**Metabolites in the culture medium of human ECT1/E6E7 cervical epithelial cells after 18 hours (LC-MS, positive mode)**

ECT1/E6E7 are human ectocervical epithelial cells immortalized with the HPV16 E6 and E7 genes and are a model for cervical squamous intraepithelial lesions. They were grown alone for 18 hours in DMEM with 10% fetal bovine serum as the reference for a co-culture study with Acinetobacter lwoffii. The supernatant was analysed by untargeted reverse-phase liquid chromatography–mass spectrometry.

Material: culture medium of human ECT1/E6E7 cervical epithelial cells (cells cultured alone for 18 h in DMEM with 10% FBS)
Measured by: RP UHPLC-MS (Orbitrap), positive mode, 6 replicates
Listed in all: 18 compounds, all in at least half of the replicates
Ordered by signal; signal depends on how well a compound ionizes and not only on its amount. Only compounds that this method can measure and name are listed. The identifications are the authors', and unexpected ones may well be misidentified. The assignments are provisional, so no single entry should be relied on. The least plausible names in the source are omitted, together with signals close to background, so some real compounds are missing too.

Betaine; Tryptophan; Nicotinamide; Valine; Lysine; Carnitine; Proline; Spermidine.
Histidine; Arginine; LPC 16:0; Folic acid; Hypoxanthine; Cyclo(Leu-Pro); LPC 18:2; Pyridoxamine.
LPE 16:0; Thymine.

Betaine, tryptophan, nicotinamide and amino acids such as valine and lysine lead the list, consistent with DMEM and serum. Folic acid, a B vitamin supplied by the medium, and pyridoxamine, a form of vitamin B6, are also detected.